**Ala-His**

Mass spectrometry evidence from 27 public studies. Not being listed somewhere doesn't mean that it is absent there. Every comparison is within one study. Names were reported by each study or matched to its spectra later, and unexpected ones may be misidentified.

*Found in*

  feces (Homo sapiens)  2 studies
  blood serum (Mus musculus)  2 studies
  feces (Mus musculus)  2 studies
  whole body (Anopheles coluzzii with Plasmodium falciparum)  1 study
  cultured cells (Chromochloris zofingiensis)  1 study
  intestinal contents (Cyprinus carpio)  1 study
  blood serum (Felis catus)  1 study
  cecal contents (Gallus gallus)  1 study
  saliva (Homo sapiens)  1 study
  skin fibroblasts (Homo sapiens)  1 study
  blood plasma (Mus musculus)  1 study
  liver (Mus musculus)  1 study
  stomach (Mus musculus)  1 study
  longissimus dorsi muscle (Oryctolagus cuniculus)  1 study
  rhizome (Paris fargesii)  1 study
  rhizome (Paris forrestii)  1 study
  rhizome (Paris polyphylla var. yunnanensis)  1 study
  flower (Piper sarmentosum)  1 study
  fruit (Piper sarmentosum)  1 study
  root (Piper sarmentosum)  1 study
  stem (Piper sarmentosum)  1 study
  liver (Rattus norvegicus)  1 study
  colon (Rattus norvegicus)  1 study
  blood plasma (Rattus norvegicus)  1 study
  cultured cells (Streptomyces virginiae)  1 study

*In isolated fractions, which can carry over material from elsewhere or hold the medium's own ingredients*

  cell suspension culture, soluble fraction (Arabidopsis thaliana)  1 study
  cultured cells, culture medium (Enterococcus faecium)  1 study
  cultured cells, culture medium (Lacticaseibacillus rhamnosus)  1 study
  cultured cells, culture medium (Limosilactobacillus fermentum)  1 study
  MSIE cells, culture medium (Mus musculus)  1 study
  cultured cells, culture medium (Rhizopus microsporus)  1 study